gamma-Glu-Cys

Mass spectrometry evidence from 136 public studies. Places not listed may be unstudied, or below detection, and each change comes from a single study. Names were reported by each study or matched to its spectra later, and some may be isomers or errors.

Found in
  liver (Mus musculus); 15 studies
  cultured cells (Escherichia coli); 2 studies
  HEK293 cells (Homo sapiens); 2 studies
  AGS cells (Homo sapiens); 2 studies
  intestinal contents (Larimichthys crocea); 2 studies
  heart (Mus musculus); 2 studies
  colon (Mus musculus); 2 studies
  brain (Mus musculus); 2 studies
  liver (Oncorhynchus mykiss); 2 studies
  grain (Oryza sativa); 2 studies
  cultured cells (Saccharomyces cerevisiae); 2 studies
  leaf (Vitis vinifera); 2 studies
  salivary gland (Aedes aegypti); 1 study
  leaf (Amaranthus caudatus); 1 study
  seed (Amaranthus caudatus); 1 study
  leaf (Amaranthus cruentus); 1 study
  seed (Amaranthus cruentus); 1 study
  leaf (Amaranthus hypochondriacus); 1 study
  seed (Amaranthus hypochondriacus); 1 study
  cell suspension culture (Arabidopsis thaliana); 1 study
  mycelium (Aspergillus fumigatus); 1 study
  whole organism (Bombyx mori); 1 study
  liver (Bos grunniens); 1 study
  jejunum (Bos grunniens); 1 study
  jejunum (Bos grunniens with Escherichia coli); 1 study
  jejunum (Bos grunniens with Escherichia coli with Pediococcus pentosaceus); 1 study
  mesophyll cells (Brassica napus); 1 study
  liver (Capra hircus); 1 study
  ovary (Capra hircus); 1 study
  uterus (Capra hircus); 1 study
  shoot apical meristem (Carica papaya); 1 study
  Vero cells (Chlorocebus aethiops); 1 study
  cultured cells (Chromochloris zofingiensis); 1 study
  fruit pith (Citrus reticulata); 1 study
  head (Drosophila melanogaster); 1 study
  gut (Eisenia fetida); 1 study
  brain (Eleutheronema tetradactylum); 1 study
  cecal contents (Gallus gallus); 1 study
  cecum (Gallus gallus); 1 study
  jejunal contents (Gallus gallus); 1 study
  subcutaneous adipose tissue (Gallus gallus domesticus); 1 study
  leaf (Ginkgo biloba); 1 study
  liver (Homo sapiens); 1 study
  T47D cells (Homo sapiens); 1 study
  HAP1 cells (Homo sapiens); 1 study
  colorectal tumor (Homo sapiens); 1 study
  NCI-H28 cells (Homo sapiens); 1 study
  HCT116 cells (Homo sapiens); 1 study
  HK-2 cells (Homo sapiens); 1 study
  diabetic foot ulcer (Homo sapiens with Staphylococcus aureus); 1 study
  THLE-2 cells (Homo sapiens); 1 study
  CD14+ monocytes (Homo sapiens); 1 study
  glioma cells (Homo sapiens); 1 study
  pluripotent stem cells (Homo sapiens); 1 study
  definitive endoderm (Homo sapiens); 1 study
  biliary organoids (Homo sapiens); 1 study
  AGS cells (Homo sapiens with Helicobacter pylori); 1 study
  AGS cells (Homo sapiens with Helicobacter pylori with Latilactobacillus sakei); 1 study
  Ramos cells (Homo sapiens); 1 study
  B cells (Homo sapiens with Human gammaherpesvirus 4); 1 study
  PC-3M cells (Homo sapiens); 1 study
  Calu-3 cells (Homo sapiens); 1 study
  HEK293T cells (Homo sapiens); 1 study
  patient-derived xenograft tumor (Homo sapiens with Mus musculus); 1 study
  breast tumor (Homo sapiens); 1 study
  leukocytes (Homo sapiens); 1 study
  MIA PaCa-2 cells (Homo sapiens); 1 study
  MCF-7 cells (Homo sapiens); 1 study
  MDA-MB-231 cells (Homo sapiens); 1 study
  activated T cells (Homo sapiens); 1 study
  in vitro-differentiated adipocytes (Homo sapiens); 1 study
  pancreas (Homo sapiens); 1 study
  Panc 10.05 cells (Homo sapiens); 1 study
  ISE6 cells (Ixodes scapularis); 1 study
  ISE6 cells (Ixodes scapularis with Anaplasma phagocytophilum); 1 study
  ISE6 cells (Ixodes scapularis with Borrelia burgdorferi); 1 study
  ISE6 cells (Ixodes scapularis with Rickettsia buchneri); 1 study
  promastigotes (Leishmania donovani); 1 study
  promastigotes (Leishmania lainsoni); 1 study
  axenic amastigotes (Leishmania lainsoni); 1 study
  forewing (Lycorma delicatula); 1 study
  cultured cells (Mesorhizobium metallidurans); 1 study
  blood plasma (Mus musculus); 1 study
  lung (Mus musculus); 1 study
  hippocampus (Mus musculus); 1 study
  duodenal contents (Mus musculus); 1 study
  jejunal contents (Mus musculus); 1 study
  ileal contents (Mus musculus); 1 study
  colon contents (Mus musculus); 1 study
  blood serum (Mus musculus); 1 study
  B16 cells (Mus musculus); 1 study
  bone marrow-derived dendritic cells (Mus musculus); 1 study
  oral squamous cell carcinoma (Mus musculus); 1 study
  femur (Mus musculus); 1 study
  jejunum (Mus musculus); 1 study
  medial prefrontal cortex (Mus musculus); 1 study
  gastrocnemius muscle (Mus musculus); 1 study
  intestine (Mus musculus); 1 study
  feces (Mus musculus); 1 study
  liver tumor (Mus musculus); 1 study
  lens fiber cells (Mus musculus); 1 study
  embryonic stem cells (Mus musculus); 1 study
  prostate (Mus musculus); 1 study
  quadriceps muscle (Mus musculus); 1 study
  embryonic fibroblasts (Mus musculus); 1 study
  bone marrow-derived macrophages (Mus musculus); 1 study
  bone marrow stromal cells (Mus musculus); 1 study
  longissimus dorsi muscle (Ovis aries); 1 study
  leaf (Piper sarmentosum); 1 study
  fruit (Piper sarmentosum); 1 study
  root (Piper sarmentosum); 1 study
  stem (Piper sarmentosum); 1 study
  cultured cells (Pseudomonas protegens); 1 study
  brain (Rattus norvegicus); 1 study
  liver (Rattus norvegicus); 1 study
  kidney (Rattus norvegicus); 1 study
  trigeminal nucleus caudalis (Rattus norvegicus); 1 study
  CTX TNA2 cells (Rattus norvegicus); 1 study
  bark (Salix integra); 1 study
  bark (Salix miyabeana); 1 study
  bark (Salix × jiangsuensis); 1 study
  midgut (Sesamia inferens); 1 study
  liver (Silurus meridionalis); 1 study
  leaf (Solanum tuberosum); 1 study
  seed (Sorghum bicolor); 1 study
  cultured cells (Streptomyces coelicolor); 1 study
  cultured cells (Streptomyces virginiae); 1 study
  heart (Sus scrofa); 1 study
  immature Sertoli cells (Sus scrofa); 1 study
  cultured cells (Synechococcus sp.); 1 study
  fruiting body (Tremella fuciformis); 1 study
  leaf (Zea mays); 1 study
  fermented mung bean sour liquid (microbial community with Vigna radiata); 1 study
  hindgut (microbial community with Bombus terrestris); 1 study

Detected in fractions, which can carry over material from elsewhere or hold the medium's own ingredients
  cultured cells, culture medium (Acinetobacter lwoffii); 1 study
  cultured cells, culture medium (Enterococcus faecium); 1 study
  Ect1/E6E7 cells, culture medium (Homo sapiens); 1 study
  Ect1/E6E7 cells, culture medium (Homo sapiens with Acinetobacter lwoffii); 1 study
  HCE-T cells, culture medium (Homo sapiens); 1 study

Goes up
  hyperinsulinaemic androgen excess vs healthy, in blood serum of adolescent girls: 1.7-fold (n=12)
  SARS-CoV-2 (24 h) vs mock, in human Calu-3 lung adenocarcinoma cells: 3.6-fold (n=4)
  100 µM spermine vs medium alone, both SARS-CoV-2-infected (24 h), in human Calu-3 lung adenocarcinoma cells: 1.7-fold (n=4)
  confrontation culture with fungal pathogen vs KH13 grown alone, in mycelium of Streptomyces strain KH13 (Streptomyces virginiae) scraped from CPDA plates: 1.6-fold (n=3)
  spxB mutant vs wild type, in Streptococcus pneumoniae D39 cells grown in chemically defined medium: quantified only in spxB mutant (n=6)
  spxB lctO double mutant vs wild type, in Streptococcus pneumoniae D39 cells grown in chemically defined medium: quantified only in spxB/lctO mutant (n=6)
  acetate vs glucose as carbon source, in Escherichia coli K-12 cells grown in shake flasks: 1.7-fold (n=3)
  glucosamine vs glucose as carbon source, in Escherichia coli K-12 cells grown in shake flasks: 1.5-fold (n=3)
  glycerol vs glucose as carbon source, in Escherichia coli K-12 cells grown in shake flasks: 1.6-fold (n=3)
  pyruvate vs glucose as carbon source, in Escherichia coli K-12 cells grown in shake flasks: 1.9-fold (n=3); this study has 3 more such comparisons
  blue vs brown forewing form, in forewings of adult Lycorma delicatula spotted lanternflies: 2.2-fold (n=6)
  redeye mutant vs iso31 control, in heads of mixed-sex adult Drosophila melanogaster on the iso31 background: 2.2-fold (n=5)
  cholecystectomy vs sham operation (6 weeks after surgery), in jejunum of C57BL/6 mice: 3-fold (n=8)
  postnatal day 56 vs postnatal day 21, vehicle-treated, in liver of C57BL/6 mice: 1.8-fold (n=6)
  LPS-induced acute lung injury vs PBS, in lung tissue of mice: 2.3-fold (n=10)
  KMT9α siRNA knockdown vs control siRNA (72 h), in human PC-3M prostate cancer cells: 2.3-fold (n=6)
  high-fat diet vs control diet, both wild type, in dorsolateral prostate lobes of 24-week-old FVB mice: 2.6-fold (n=6)
  AOAA (250 µM, 24 h) vs untreated, both infected with H. pylori, in mouse RAW 264.7 macrophage cells: 1.8-fold (n=6)
  cultivar Hopi Red Dye vs Golden Giant, in mature grains of Amaranthus cruentus: 2.3-fold (n=3)

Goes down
  stationary phase vs exponential phase, axenic amastigotes, in axenic amastigotes of Leishmania lainsoni EGFP clone: 2.9-fold (n=4)
  potassium antimonyl tartrate (48 h) vs untreated exponential phase, axenic amastigotes, in axenic amastigotes of Leishmania lainsoni EGFP clone: 3.5-fold (n=4)
  DFMO vs untreated, in mouse B16 melanoma cells: 2-fold (n=7)
  30% alcohol (8 weeks) vs no alcohol, in duodenal contents of male C57BL/6 mice: 8.7-fold (n=6)
  6 h vs 1 h of fermentation, in mung bean sour liquid, a traditionally fermented food: 2.5-fold (n=6)
  12 h vs 1 h of fermentation, in mung bean sour liquid, a traditionally fermented food: 2.1-fold (n=6)
  24 h vs 1 h of fermentation, in mung bean sour liquid, a traditionally fermented food: 13-fold (n=6)
  multiplex Hd2/Hd4/Hd5/GS3/GN1a/Sd1 mutant vs wild type, in dehusked grain of Hassawi red rice (Oryza sativa): 2.3-fold (n=3)
  PEG-6000 osmotic stress (48 h) vs before treatment, in leaves of Zea mays B73 seedlings: 1.6-fold (n=3)
  PEG-6000 osmotic stress (96 h) vs before treatment, in leaves of Zea mays B73 seedlings: 2.6-fold (n=3)
  esca scorched vs chlorotic leaves, in leaves of field-grown Vitis vinifera 'Malvasia Fina' vines: 2.3-fold (n=6)
  high-fat diet vs standard diet, NQO1 transgenic, in liver of adult male C57BL/6J mice: 4.2-fold (n=5)
  4 months old vs 2 months old, in ovaries of female Jining Gray goats: 2.4-fold (n=5)
  potassium antimonyl tartrate (48 h) vs untreated exponential phase, promastigotes, in promastigotes of Leishmania lainsoni EGFP clone: 5.3-fold (n=3)
  Hi-MYC vs wild type, both on control diet, in dorsolateral prostate lobes of 24-week-old FVB mice: 3.4-fold (n=6)
  Hi-MYC vs wild type, both on high-fat diet, in dorsolateral prostate lobes of 24-week-old FVB mice: 2.7-fold (n=6)
  H. pylori PMSS1 infection vs uninfected, in mouse RAW 264.7 macrophage cells: 1.8-fold (n=4)
  glutinous cultivar GJH1 vs non-glutinous cultivar BTx623, in developing grains of Sorghum bicolor 32 days after flowering: 6.7-fold (n=3)

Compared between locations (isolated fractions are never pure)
  colonic vs duodenal contents, control mice, in Mus musculus: 13-fold lower (n=6)